== Metabolites of overwintering grapevine canes (Vitis vinifera line 140902), untreated control at the first sampling, negative-mode LC-MS ==

One-year-old canes of the new grapevine hybrid line 140902 were sampled while overwintering outdoors under combined cold and drought stress, and profiled by untargeted reversed-phase LC-MS in negative ion mode. These canes received no melatonin and come from the first time point of a series. Melatonin is a plant growth regulator thought to improve tolerance of cold and drought, and the study compares treated and untreated canes over time.

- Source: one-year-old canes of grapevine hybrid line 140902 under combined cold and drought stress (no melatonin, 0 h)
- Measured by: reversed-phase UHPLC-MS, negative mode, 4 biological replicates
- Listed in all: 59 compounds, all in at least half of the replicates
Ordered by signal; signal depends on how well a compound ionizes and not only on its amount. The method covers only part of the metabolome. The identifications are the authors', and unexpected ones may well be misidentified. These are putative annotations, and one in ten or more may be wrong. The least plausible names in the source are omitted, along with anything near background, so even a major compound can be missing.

rank,metabolite
1,Quercetin 3-O-glucuronide
2,Isocitric acid
3,Citric acid
4,Malic acid
5,epsilon-Viniferin
6,Hyperoside
7,Tartaric acid
8,Catechin
9,Glucose
10,6-O-Galloylglucose
11,Threonic acid
12,Epicatechin gallate
13,Caftaric acid
14,Uridine
15,alpha-Dimorphecolic acid
16,Trifolin
17,Inositol
18,UDP-glucose
19,LPI 16:0
20,Ascorbic acid
21,Aspartic acid
22,Succinic acid
23,Gallic acid
24,Piceatannol
25,Caffeic acid hexoside
26,Glutamine
27,Astilbin
28,LPC 16:0
29,Abscisic acid
30,Sucrose
31,Rutin
32,Eriodictyol
33,Pallidol
34,Azelaic acid
35,Galactinol
36,Pantothenic acid
37,"3,3',4',5,7-Pentahydroxyflavan(4->8)-3,4',5,7-tetrahydroxyflavan"
38,Glyceric acid
39,2-Oxoglutaric acid
40,LPC 18:2
41,Polydatin
42,Arabinose
43,4-Hydroxycinnamic acid
44,Ferulic acid
45,Resveratroloside
46,Serine
47,LPE 16:0
48,Syringic acid
49,LPE 18:2
50,LPC 18:1
51,Jasmonoylisoleucine
52,"9,10,18-Trihydroxystearic acid"
53,Protocatechuic acid
54,LPC 18:0
55,LPC 18:3
56,Vanillic acid
57,3-Dehydroshikimic acid
58,3-Methyl-2-oxovaleric acid
59,LPE 18:3

Quercetin 3-O-glucuronide, the organic acids isocitric, citric and malic acid, the stilbene dimer epsilon-viniferin, hyperoside and tartaric acid lead the list. Flavan-3-ols such as catechin and epicatechin gallate and the grape hydroxycinnamate caftaric acid rank close behind. Negative-mode intensities differ greatly in how efficiently compounds ionize, so ranks are only a rough guide to relative amounts.